Title: Metabolites in culture supernatant of mouse gut bacteria grown in standard medium (positive-ion LC-MS)

Mouse gut bacteria were cultured in liquid medium without any added compound, and the cell-free supernatant was collected by centrifugation, extracted in cold methanol and analysed by untargeted LC-MS in positive-ion mode. These untreated cultures served as the reference arm in work testing whether 7,8-dihydroxyflavone alters microbial metabolism relevant to xanthine oxidase and uric acid formation.

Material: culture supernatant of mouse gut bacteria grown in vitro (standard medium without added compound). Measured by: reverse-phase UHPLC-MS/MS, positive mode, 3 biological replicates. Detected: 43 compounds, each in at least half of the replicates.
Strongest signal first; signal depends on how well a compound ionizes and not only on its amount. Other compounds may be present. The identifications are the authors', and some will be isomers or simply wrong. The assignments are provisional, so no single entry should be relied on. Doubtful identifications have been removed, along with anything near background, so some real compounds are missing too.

  Hypoxanthine
  Phenylalanine
  N-Acetylputrescine
  Gly-Phe
  Tyrosine
  Ala-Pro
  Pro-Leu
  Thr-Leu
  Nicotinic acid
  Leu-Pro
  Oxindole
  Cyclo(Pro-Tyr)
  Tryptamine
  Phenethylamine
  Val-Pro
  Pyridoxine
  Tryptophan
  Methionine
  Pyridoxamine
  4-Aminobenzoic acid
  Deoxycytidine
  2-Hydroxyisocaproic acid
  Val-Phe
  Thiamine
  Val-Ser
  Ala-Ile
  Pipecolic acid
  Choline
  Guanine
  N6-Acetyllysine
  Gly-Pro
  Lysine
  Nicotinamide
  Asp-Phe
  Biotin
  Spermidine
  Cadaverine
  Riboflavin
  Histamine
  N-Acetylleucine
  Ala-Trp
  Histidine
  Ala-Lys

Hypoxanthine, a purine that xanthine oxidase converts toward uric acid, dominates the list, followed by phenylalanine and N-acetylputrescine. Many proline-containing dipeptides and a cyclic dipeptide are present, alongside bacterial amine products such as tryptamine, phenethylamine, cadaverine and spermidine. Vitamins such as pyridoxine, thiamine, biotin and riboflavin most likely come largely from the medium itself.